== High-fat diet and heart acylcarnitines in 10-month-old ob/ob mice ==

This comparison covers middle-aged leptin-deficient ob/ob mice, fed either a high-fat diet or standard chow, with hearts taken at ten months of age. Ob/ob mice lack leptin and develop obesity and insulin resistance even on chow. Ventricular acylcarnitines, which carry fatty acids into mitochondria for oxidation, were measured by targeted LC-MS/MS.

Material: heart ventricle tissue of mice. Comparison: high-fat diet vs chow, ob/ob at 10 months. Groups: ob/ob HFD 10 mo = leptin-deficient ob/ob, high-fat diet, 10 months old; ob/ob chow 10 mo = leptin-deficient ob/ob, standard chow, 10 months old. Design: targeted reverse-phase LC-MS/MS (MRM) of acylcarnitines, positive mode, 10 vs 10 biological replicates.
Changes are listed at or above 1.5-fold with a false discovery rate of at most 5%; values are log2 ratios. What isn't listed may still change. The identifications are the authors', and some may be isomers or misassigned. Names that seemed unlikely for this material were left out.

Of 29 compounds compared, 10 were higher and 1 lower in “ob/ob HFD 10 mo” than in “ob/ob chow 10 mo”.

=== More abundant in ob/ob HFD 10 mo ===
{"molecule": "CAR 8:1", "log2_fold_change": "+4.6", "q": "8e-09"}
{"molecule": "CAR 18:2", "log2_fold_change": "+2.8", "q": "1e-05"}
{"molecule": "CAR 18:2;OH", "log2_fold_change": "+1.5", "q": 0.01}
{"molecule": "CAR 14:2", "log2_fold_change": "+1.4", "q": 0.01}
{"molecule": "CAR 12:0", "log2_fold_change": "+1.3", "q": 0.01}
{"molecule": "CAR 18:1", "log2_fold_change": "+1.3", "q": 0.01}
{"molecule": "Adipoylcarnitine", "log2_fold_change": "+1.2", "q": 0.03}
{"molecule": "CAR 16:0", "log2_fold_change": "+1.1", "q": 0.01}
{"molecule": "CAR 5:0", "log2_fold_change": "+1.1", "q": 0.0003}
{"molecule": "CAR 20:2", "log2_fold_change": "+1.1", "q": 0.02}

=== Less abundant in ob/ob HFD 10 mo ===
{"name": "CAR 18:0;OH", "log2_fold_change": -0.8, "q": 0.02}

Octenoylcarnitine and linoleoylcarnitine show the largest rises on the high-fat diet. Several long-chain species rise about two- to three-fold. Hydroxystearoylcarnitine (CAR 18:0;OH) decreases.